== Asp-Phe ==

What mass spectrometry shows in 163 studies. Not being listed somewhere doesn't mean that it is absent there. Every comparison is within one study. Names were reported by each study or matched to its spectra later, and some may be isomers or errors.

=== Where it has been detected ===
  feces (Homo sapiens)  11 studies
  feces (Mus musculus)  10 studies
  blood serum (Homo sapiens)  7 studies
  colon contents (Mus musculus)  6 studies
  rumen fluid (Bos taurus)  5 studies
  cecal contents (Mus musculus)  5 studies
  urine (Homo sapiens)  3 studies
  liver (Mus musculus)  3 studies
  blood serum (Mus musculus)  3 studies
  leaf (Arabidopsis thaliana)  2 studies
  cecal contents (Gallus gallus)  2 studies
  root (Glycine max)  2 studies
  colon (Mus musculus)  2 studies
  cultured cells (Staphylococcus aureus)  2 studies
  intestinal contents (Acrossocheilus fasciatus)  1 study
  skin (Ahaetulla prasina)  1 study
  larva (Anisakis simplex)  1 study
  abdomen (Apis mellifera)  1 study
  leaf (Arabidopsis thaliana with Botrytis cinerea)  1 study
  whole plant (Arabidopsis thaliana)  1 study
  leaf (Arabidopsis thaliana with Pseudomonas syringae)  1 study
  mycelium (Aspergillus fumigatus)  1 study
  polyp (Aurelia coerulea)  1 study
  polyp (Aurelia coerulea with Bacillus paramycoides)  1 study
  fruiting body (Auricularia heimuer)  1 study
  brain (Bombus terrestris)  1 study
  hemolymph (Bombus terrestris)  1 study
  whole organism (Bombyx mori)  1 study
  whole larva (Bombyx mori)  1 study
  rumen fluid (Bos grunniens)  1 study
  feces (Bos taurus)  1 study
  blood plasma (Bos taurus)  1 study
  rectal contents (Bos taurus)  1 study
  leaf (Bougainvillea spectabilis)  1 study
  inflorescence (Cannabis sativa)  1 study
  skeletal muscle (Capra hircus)  1 study
  rectal contents (Capra hircus)  1 study
  rumen fluid (Capra hircus)  1 study
  ovary (Capra hircus)  1 study
  shoot apical meristem (Carica papaya)  1 study
  cultured cells (Chromochloris zofingiensis)  1 study
  root (Cucurbita pepo)  1 study
  intestinal contents (Cyprinus carpio)  1 study
  hindgut (Cyprinus carpio)  1 study
  hindgut (Cyprinus carpio with Aeromonas hydrophila)  1 study
  mycelium (Cytospora chrysosperma)  1 study
  biofilm (Enterococcus faecalis)  1 study
  intestinal contents (Gallus gallus)  1 study
  jejunal contents (Gallus gallus)  1 study
  tuber (Gastrodia elata with Heyndrickxia coagulans)  1 study
  leaf (Glycine max)  1 study
  stem (Glycine max)  1 study
  cultured cells (Hannaella zeae)  1 study
  cultured cells (Helicobacter pylori)  1 study
  saliva (Homo sapiens)  1 study
  HONE-1 cells (Homo sapiens)  1 study
  HCT116 cells (Homo sapiens)  1 study
  bronchoalveolar lavage fluid (Homo sapiens)  1 study
  HK-2 cells (Homo sapiens)  1 study
  diabetic foot ulcer (Homo sapiens with Staphylococcus aureus)  1 study
  AGS cells (Homo sapiens)  1 study
  THLE-2 cells (Homo sapiens)  1 study
  blood plasma (Homo sapiens)  1 study
  anterior insular cortex (Macaca fascicularis)  1 study
  parietal cortex (Macaca fascicularis)  1 study
  primary visual cortex (Macaca fascicularis)  1 study
  intestinal contents (Micropterus salmoides)  1 study
  chondrocytes (Mus musculus)  1 study
  duodenal contents (Mus musculus)  1 study
  jejunal contents (Mus musculus)  1 study
  ileal contents (Mus musculus)  1 study
  placenta (Mus musculus)  1 study
  brain (Mus musculus)  1 study
  femur (Mus musculus)  1 study
  heart left ventricle (Mus musculus)  1 study
  hepatocellular carcinoma (Mus musculus)  1 study
  jejunum (Mus musculus)  1 study
  frontal lobe (Mus musculus)  1 study
  hippocampus (Mus musculus)  1 study
  intestine (Mus musculus)  1 study
  subcutaneous adipose tissue (Mus musculus)  1 study
  colonic contents (Mus musculus)  1 study
  gut contents (Mus musculus)  1 study
  stomach (Mus musculus)  1 study
  leaf (Nicotiana benthamiana)  1 study
  leaf (Nicotiana tabacum)  1 study
  cultured cells (Nostoc sp.)  1 study
  liver (Oncorhynchus mykiss)  1 study
  longissimus dorsi muscle (Oryctolagus cuniculus)  1 study
  rumen fluid (Ovis aries)  1 study
  feces (Ovis aries)  1 study
  longissimus dorsi muscle (Ovis aries)  1 study
  rhizome (Paris fargesii)  1 study
  rhizome (Paris forrestii)  1 study
  rhizome (Paris polyphylla var. yunnanensis)  1 study
  mycelium (Penicillium italicum)  1 study
  cultured cells (Proteus mirabilis)  1 study
  cecal contents (Rattus norvegicus)  1 study
  feces (Rattus norvegicus)  1 study
  liver (Rattus norvegicus)  1 study
  feces (Rhinolophus ferrumequinum)  1 study
  cultured cells (Saccharomyces cerevisiae)  1 study
  flower (Salix songarica)  1 study
  leaf (Salix songarica)  1 study
  liver (Silurus meridionalis)  1 study
  intestinal contents (Siniperca chuatsi)  1 study
  fruit (Solanum lycopersicum)  1 study
  leaf (Solanum tuberosum)  1 study
  leaf (Solanum tuberosum with Phytophthora infestans)  1 study
  seed (Sorghum bicolor)  1 study
  cultured cells (Streptomyces coelicolor)  1 study
  cultured cells (Streptomyces virginiae)  1 study
  blood plasma (Sus scrofa)  1 study
  feces (Sus scrofa)  1 study
  IPEC-J2 cells (Sus scrofa)  1 study
  IPEC-J2 cells (Sus scrofa with Porcine epidemic diarrhea virus)  1 study
  IPEC-J2 cells (Sus scrofa with Rotavirus A)  1 study
  IPEC-J2 cells (Sus scrofa with Rotavirus A with Porcine epidemic diarrhea virus)  1 study
  pupa (Telenomus remus)  1 study
  fruiting body (Tremella fuciformis)  1 study
  aerobic granular sludge (microbial community)  1 study
  anammox biofilm (microbial community)  1 study
  compost (microbial community with Agaricus bisporus)  1 study
  hindgut (microbial community with Bombus terrestris)  1 study

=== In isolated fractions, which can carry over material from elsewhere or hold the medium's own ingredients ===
  cultured cells, culture medium (Saccharomyces cerevisiae)  2 studies
  cultured cells, culture medium (Akkermansia muciniphila)  1 study
  cell suspension culture, soluble fraction (Arabidopsis thaliana)  1 study
  cultured cells, culture medium (Aspergillus fumigatus)  1 study
  cultured cells, culture medium (Bacillus subtilis)  1 study
  flower, culture medium (Dendrobium officinale)  1 study
  culture medium (Enterobacter ludwigii)  1 study
  cultured cells, culture medium (Enterococcus faecium)  1 study
  leaf, nanovesicles (Eruca vesicaria subsp. sativa)  1 study
  gastric cancer organoids, culture medium (Homo sapiens)  1 study
  cultured cells, culture medium (Lacticaseibacillus rhamnosus)  1 study
  cultured cells, culture medium (Lactobacillus plantarum)  1 study
  cultured cells, culture medium (Limosilactobacillus fermentum)  1 study
  root, root exudates (Musa acuminata)  1 study
  cultured cells, culture medium (Myxococcus xanthus)  1 study
  cultured cells, culture medium (Pseudarthrobacter oxydans)  1 study
  cultured cells, culture medium (Saccharomyces cerevisiae with Weissella confusa)  1 study
  cultured cells, culture medium (Weissella confusa)  1 study
  gut microbiome culture, culture medium (microbial community)  1 study

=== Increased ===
  cholecystectomy vs sham operation, 6 weeks after surgery [serum of C57BL/6 mice]: 1.9× (n=6)
  DSS-induced colitis vs healthy [feces of mice]: 23× (n=9)
  embryonic day 19.5 vs 15.5 [liver of mouse embryos in late gestation]: 5.4× (n=6)
  7 days after transplantation vs before transplantation, control-diet grafts [liver grafts of male Lewis rats used in orthotopic liver transplantation]: 2.1× (n=6)

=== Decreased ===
  broth after Fusobacterium mortiferum growth vs uninoculated broth [brain heart infusion broth culture medium of Fusobacterium mortiferum ATCC 25557]: 2.6× (n=4)
  70 vs 30 days after pollination [embryos of developing Juglans mandshurica fruit]: 15× (n=3)
  90 vs 30 days after pollination [embryos of developing Juglans mandshurica fruit]: 6.5× (n=3)
  dietary Cetobacterium somerae LY-01 vs none, both on a high-fat diet [intestinal contents of largemouth bass (Micropterus salmoides)]: 1.7× (n=6)
  L4 larvae (from dolphin) vs L3 larvae (from hake) [whole larvae of the parasitic nematode Anisakis simplex]: 4× (n=4)
  P. infestans 96 hpi vs before inoculation, susceptible cultivar Favorita [leaves of potato (Solanum tuberosum) plantlets]: 2.4× (n=6)
  P. infestans 96 hpi vs before inoculation, resistant cultivar Ziyun No.1 [leaves of potato (Solanum tuberosum) plantlets]: 1.5× (n=6)
  2 °C vs 26 °C for 4 h [pupae of the egg parasitoid Telenomus remus dissected from Spodoptera frugiperda host eggs]: 2.3× (n=6)

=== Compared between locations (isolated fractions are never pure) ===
  colonic vs duodenal contents, control mice [Mus musculus]: 6.4× lower (n=6)